**PC P-18:1_16:0**

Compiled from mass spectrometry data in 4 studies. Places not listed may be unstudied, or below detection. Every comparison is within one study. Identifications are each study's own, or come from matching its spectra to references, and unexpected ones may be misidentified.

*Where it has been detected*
A2780/DDP cells (Homo sapiens): 1 study
hematopoietic stem cells (Mus musculus): 1 study
MC3T3-E1 cells (Mus musculus): 1 study
heart (Mus musculus): 1 study

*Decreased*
cisplatin (10 µM, 24 h) vs control — cisplatin-resistant human A2780/DDP ovarian cancer cells — 5.2-fold (n=3)